**Metabolites in midgut contents of slow-growing female large yellow croaker (positive-ion HILIC)**

From a sea-cage culture of large yellow croaker (Larimichthys crocea), the lightest females were selected as slow-growing fish. Midgut contents were collected under sterile conditions, pooled from three fish per sample, and profiled by positive-mode HILIC LC-MS. Intestinal contents contain digested feed together with host-secreted bile and mucus and metabolites made by gut bacteria.

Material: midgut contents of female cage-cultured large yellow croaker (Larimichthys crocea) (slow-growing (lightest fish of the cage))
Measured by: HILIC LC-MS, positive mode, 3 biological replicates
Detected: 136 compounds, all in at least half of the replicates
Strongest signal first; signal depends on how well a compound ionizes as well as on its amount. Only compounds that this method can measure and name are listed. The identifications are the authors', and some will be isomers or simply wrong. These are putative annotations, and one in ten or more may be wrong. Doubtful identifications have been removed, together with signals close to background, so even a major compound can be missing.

Glycerophosphocholine
Creatine
Hypoxanthine
Betaine
LPC 16:0
Thymine
Nicotinamide
PC 16:0_18:2
LPC 18:0
ADMA
Phosphocholine
Phenylalanine
LPC 18:2
Carnitine
PC 18:1_18:1
Histidine
PC 16:0_22:6
Lysine
Choline
Threonine
N6,N6,N6-Trimethyllysine
Pyroglutamic acid
Glutamic acid
Tyrosine
LPC 18:1
Pro-Hyp
Deoxyadenosine
Methionine
PC 16:0_18:1
CAR 2:0
Arginine
SM 34:1;O2
PC 18:0_18:1
Pro-Leu
Trimethylamine N-oxide
MG 16:0
Isobutyrylcarnitine
Creatinine
3-Hydroxybutyrylcarnitine
Riboflavin
CAR 5:0
Adenosine
CAR 16:0
Gly-Arg
Glycerophosphoethanolamine
CAR 18:1
1-Methylhistidine
Leu-Pro
Phe-Ile
MG 18:0
CAR 18:2
CAR 3:0
Leu-Glu
Arg-Pro
Gly-Lys
PE 16:0_22:6
Serine
Arg-Ala
Pro-Ala
Glutarylcarnitine
dAMP
Nicotinic acid
Pro-Pro
Indole-3-acetic acid
Lys-Leu
Gly-Glu
Glucosamine 6-phosphate
Lys-Thr
DG 18:1_18:2
Lys-Gln
Pro-Phe
Leu-Leu
Glutamine
Ornithine
Ala-Lys
gamma-Glu-Glu
Lys-Asn
SM 18:1;O2/24:1
Trimethylamine
3-Hydroxyisovalerylcarnitine
Palmitoylethanolamide
CAR 6:0
Thiamine
Asparagine
SM 18:1;O2/18:0
Ile-Arg
Glu-Ser
CAR 14:0
His-Pro
Phe-Val
His-Glu
Methionine sulfoxide
Cholesterol
Ile-Gln
Urocanic acid
Asn-Lys
Gly-Hyp
Guanine
Asn-Arg
His-Leu
PE 18:0_22:6
N-Acetylglutamine
Tyr-Ile
CAR 12:0
Asp-Ile
Arg-Thr
His-Trp
Ile-Thr
Lys-Val
Pro-Val
His-Thr
Phe-Ala
Gln-Thr
Lys-Ala
Ile-Ala
Tyr-Val
Phe-Gly
Anserine
Tyr-His
Val-Trp
Val-Met
CAR 8:0
Gly-Thr
Arg-Val
Tyr-Phe
Val-Val
Thr-Met
Tyr-Met
His-Ala
Ser-Gln
S-Adenosylmethionine
N-Acetylalanine
Glu-Thr
Ala-Thr
Met-Gln
Gly-Met

Glycerophosphocholine heads the list, with lysophosphatidylcholines, phosphatidylcholines, phosphocholine, betaine and choline also abundant, reflecting breakdown of phosphatidylcholine from feed and bile. Creatine, carnitine and short-chain acylcarnitines, typical of animal-tissue feed and host metabolism, are also well represented.